# Asn-Leu

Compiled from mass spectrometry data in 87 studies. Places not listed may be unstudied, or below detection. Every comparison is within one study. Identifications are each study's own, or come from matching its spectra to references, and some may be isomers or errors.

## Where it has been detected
feces (Mus musculus) [13 studies]
feces (Homo sapiens) [7 studies]
colon contents (Mus musculus) [5 studies]
cecal contents (Mus musculus) [3 studies]
leaf (Arabidopsis thaliana) [2 studies]
rumen fluid (Bos taurus) [2 studies]
saliva (Homo sapiens) [2 studies]
feces (Rattus norvegicus) [2 studies]
intestinal contents (Acrossocheilus fasciatus) [1 study]
feces (Andrias davidianus) [1 study]
whole body (Anopheles coluzzii with Plasmodium falciparum) [1 study]
abdomen (Apis mellifera) [1 study]
leaf (Arabidopsis thaliana with Botrytis cinerea) [1 study]
leaf (Arabidopsis thaliana with Pseudomonas syringae) [1 study]
polyp (Aurelia coerulea) [1 study]
polyp (Aurelia coerulea with Bacillus paramycoides) [1 study]
fruiting body (Auricularia heimuer) [1 study]
cultured cells (Auxenochlorella pyrenoidosa) [1 study]
feces (Bos taurus) [1 study]
inflorescence (Cannabis sativa) [1 study]
skeletal muscle (Capra hircus) [1 study]
rumen fluid (Capra hircus) [1 study]
leaf (Chimonobambusa quadrangularis) [1 study]
cultured cells (Chromochloris zofingiensis) [1 study]
root (Cucurbita pepo) [1 study]
hepatopancreas (Eriocheir sinensis) [1 study]
cecal contents (Gallus gallus) [1 study]
jejunal contents (Gallus gallus) [1 study]
leaf (Glycine max) [1 study]
root (Glycine max) [1 study]
seed (Glycine max) [1 study]
stem (Glycine max) [1 study]
cultured cells (Hannaella zeae) [1 study]
HONE-1 cells (Homo sapiens) [1 study]
myometrium (Homo sapiens) [1 study]
diabetic foot ulcer (Homo sapiens with Staphylococcus aureus) [1 study]
breast milk (Homo sapiens) [1 study]
cultured cells (Klebsiella pneumoniae) [1 study]
intestinal contents (Larimichthys crocea) [1 study]
anterior insular cortex (Macaca fascicularis) [1 study]
parietal cortex (Macaca fascicularis) [1 study]
primary visual cortex (Macaca fascicularis) [1 study]
intestinal contents (Micropterus salmoides) [1 study]
heart left ventricle (Mus musculus) [1 study]
feces (Mus musculus with Saccharomyces boulardii) [1 study]
colonic contents (Mus musculus) [1 study]
liver (Mus musculus) [1 study]
leaf (Nicotiana tabacum) [1 study]
cultured cells (Nostoc sp.) [1 study]
rumen fluid (Ovis aries) [1 study]
longissimus dorsi muscle (Ovis aries) [1 study]
leaf (Populus deltoides) [1 study]
phloem (Populus deltoides) [1 study]
cecal contents (Rattus norvegicus) [1 study]
esophagus (Rattus norvegicus) [1 study]
midgut (Sesamia inferens) [1 study]
intestinal contents (Siniperca chuatsi) [1 study]
tuber (Solanum tuberosum) [1 study]
cultured cells (Streptomyces coelicolor) [1 study]
cultured cells (Streptomyces virginiae) [1 study]
biceps femoris muscle (Sus scrofa) [1 study]
colon contents (Sus scrofa) [1 study]
feces (Trachemys scripta elegans) [1 study]
fermented vegetable (microbial community with Brassica napus with Allium chrysanthum) [1 study]

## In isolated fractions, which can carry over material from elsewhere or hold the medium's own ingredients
cultured cells, culture medium (Akkermansia muciniphila) [1 study]
cell suspension culture, soluble fraction (Arabidopsis thaliana) [1 study]
cultured cells, culture medium (Bacillus sp. HC-1) [1 study]
cultured cells, culture medium (Enterococcus faecium) [1 study]
cultured cells, culture medium (Gordonia sp. HAEJ-1) [1 study]
cultured cells, culture medium (Leucobacter sp. HA-1 with Bacillus sp. HC-1) [1 study]
cultured cells, culture medium (Leucobacter sp. HA-1 with Gordonia sp. HAEJ-1) [1 study]
cultured cells, culture medium (Limosilactobacillus fermentum) [1 study]

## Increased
royal jelly vs no supplement, both on ethanol diet, in feces of male C57BL/6J mice: 2.3× (n=6)

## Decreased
confrontation culture with fungal pathogen vs KH13 grown alone, in mycelium of Streptomyces strain KH13 (Streptomyces virginiae) scraped from CPDA plates: 3.7× (n=3)
fermentation day 5 vs day 0, in Huang Suan fermented vegetable made from young rapeseed pods and Allium chrysanthum: 2.3× (n=3)
fermentation day 10 vs day 0, in Huang Suan fermented vegetable made from young rapeseed pods and Allium chrysanthum: 2.1× (n=3)
fermentation day 15 vs day 0, in Huang Suan fermented vegetable made from young rapeseed pods and Allium chrysanthum: 2× (n=3)
fermentation day 20 vs day 0, in Huang Suan fermented vegetable made from young rapeseed pods and Allium chrysanthum: 2.4× (n=3)
myocardial ischemia-reperfusion (infarct border zone) vs sham, in left ventricular myocardium of male C57BL/6J mice: 1.7× (n=8)